# Metabolite changes on M1 polarization of peritoneal macrophages from GABA-treated mice

Mice received GABA (40 mg/kg, intraperitoneally) while macrophages were being recruited to the peritoneum with thioglycolate. The elicited macrophages were purified by adherence and stimulated for 12 hours with lipopolysaccharide, with or without interferon-γ, then compared with unstimulated cells from GABA-treated mice. GABA is proposed to dampen macrophage inflammation and IL-1β production by feeding succinate metabolism. The unstimulated cells were collected at the start of the stimulation period.

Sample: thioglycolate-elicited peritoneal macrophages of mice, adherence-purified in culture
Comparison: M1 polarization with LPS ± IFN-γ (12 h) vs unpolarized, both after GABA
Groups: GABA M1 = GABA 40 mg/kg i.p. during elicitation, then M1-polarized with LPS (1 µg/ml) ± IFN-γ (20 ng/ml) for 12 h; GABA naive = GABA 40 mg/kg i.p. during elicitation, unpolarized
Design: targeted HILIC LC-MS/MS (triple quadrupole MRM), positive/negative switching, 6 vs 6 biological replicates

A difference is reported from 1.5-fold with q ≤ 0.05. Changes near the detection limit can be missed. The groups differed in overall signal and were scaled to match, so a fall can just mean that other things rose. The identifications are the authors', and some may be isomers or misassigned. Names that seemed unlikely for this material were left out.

Of 101 compounds compared, 13 were higher and 7 lower in “GABA M1” than in “GABA naive”.

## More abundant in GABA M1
Citrulline  3.9×, 6/6 agree
2'-O-Methyladenosine  3.6×, 6/6 agree
Inosine  3.5×, 6/6 agree
5'-Methylthioadenosine  3.4×, 6/6 agree
Glycerophosphocholine  2.9×, 6/6 agree
Creatine  2.7×, 6/6 agree
Argininosuccinic acid  2.3×, 6/6 agree
Biopterin  2.2×, 6/6 agree
Phosphocholine  2.1×, 6/6 agree
Thiamine monophosphate  2.1×, 6/6 agree
Cytidine  1.7×, 6/6 agree
AMP  1.7×, 6/6 agree
Deoxycytidine  1.6×, 6/6 agree

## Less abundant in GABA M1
gamma-Glu-Phe  11×, 6/6 agree
NAD+  9.4×, 6/6 agree
gamma-Glu-Val  8.3×, 6/6 agree
Arginine  5.8×, 6/6 agree
Gly-Leu  3.5×, 6/6 agree
Carnosine  1.7×, 6/6 agree
Methionine sulfoxide  1.7×, 6/6 agree

Arginine falls while citrulline and argininosuccinic acid rise, the pattern expected when inducible nitric oxide synthase consumes arginine. NAD+ drops sharply, and two gamma-glutamyl dipeptides (gamma-Glu-Phe and gamma-Glu-Val) and Gly-Leu decrease. The unstimulated cells were not held in culture for the extra 12 hours, so time in culture may contribute to some differences.